TG 56:5

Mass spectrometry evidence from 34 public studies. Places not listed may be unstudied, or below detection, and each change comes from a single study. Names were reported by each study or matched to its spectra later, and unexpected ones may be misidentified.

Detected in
- blood plasma (Homo sapiens)	6 studies
- blood serum (Homo sapiens)	4 studies
- liver (Mus musculus)	2 studies
- seedling (Arabidopsis thaliana)	1 study
- young adult (Caenorhabditis elegans)	1 study
- adult (Caenorhabditis elegans)	1 study
- seed (Chenopodium album)	1 study
- seed (Chenopodium formosanum)	1 study
- seed (Chenopodium quinoa)	1 study
- blood plasma (Gadus morhua)	1 study
- blood (Homo sapiens)	1 study
- skeletal muscle (Homo sapiens)	1 study
- heart left ventricle (Homo sapiens)	1 study
- neuroblastoma PDX-derived organoid cells (Homo sapiens)	1 study
- breast milk (Homo sapiens)	1 study
- SH-SY5Y cells (Homo sapiens)	1 study
- THP-1 macrophages (Homo sapiens)	1 study
- esophageal squamous cell carcinoma cells (Homo sapiens)	1 study
- OVCAR-8 cells (Homo sapiens)	1 study
- monocyte-derived macrophages (Homo sapiens with Mycobacterium tuberculosis)	1 study
- gastrocnemius muscle (Mus musculus)	1 study
- C2C12 cells (Mus musculus)	1 study
- heart (Mus musculus)	1 study
- blood plasma (Mus musculus)	1 study
- brown adipose tissue (Mus musculus)	1 study
- bone marrow-derived megakaryocytes (Mus musculus)	1 study
- alveolar macrophages (Mus musculus)	1 study
- leaf (Solanum lycopersicum)	1 study
- ocean water column (microbial community)	1 study

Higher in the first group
- ob/ob vs wild type, both on high-fat diet [blood plasma of male C57BL/6J background mice]: 2-fold (n=9)
- day 7 vs day 1 of megakaryocyte differentiation [megakaryocytes differentiated in culture with thrombopoietin from bone marrow cells of C57BL/6J mice]: 12-fold (n=3)
- Scd1 knockout vs wild type, both differentiated for 96 h [mouse C2C12 cells]: 1.6-fold (n=3)
- 200 mM NaCl (24 h) vs no NaCl, wild type [whole 11-day-old Arabidopsis thaliana seedlings grown on agar plates]: 6.3-fold (n=5)
- ahp2,3,5 triple mutant vs wild type, without NaCl [whole 11-day-old Arabidopsis thaliana seedlings grown on agar plates]: 13-fold (n=5)
- arr1,10,12 triple mutant vs wild type, without NaCl [whole 11-day-old Arabidopsis thaliana seedlings grown on agar plates]: 12-fold (n=5)
- ahp2,3,5 triple mutant vs wild type, both 200 mM NaCl for 24 h [whole 11-day-old Arabidopsis thaliana seedlings grown on agar plates]: 3.3-fold (n=5)

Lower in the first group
- brown adipocyte-like differentiation (96 h) vs undifferentiated, wild type [mouse C2C12 cells]: 1.9-fold (n=3)
- MMD re-expression vs empty vector, both in MMD knockout [human OVCAR-8 ovarian carcinoma cells]: 1.6-fold (n=3)